## trans-Cinnamic acid

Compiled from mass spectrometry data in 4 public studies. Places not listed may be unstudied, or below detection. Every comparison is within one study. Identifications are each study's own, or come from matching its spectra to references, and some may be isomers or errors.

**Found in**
- leaf (Camellia sinensis) [1 study]
- leaf (Ginkgo biloba) [1 study]
- small intestinal content (Mus musculus) [1 study]
- feces (Mus musculus) [1 study]
- rhizosphere soil (microbial community with Toona sinensis) [1 study]
- rhizosphere soil (microbial community with Vernicia fordii) [1 study]
- rhizosphere soil (microbial community with Cornus wilsoniana) [1 study]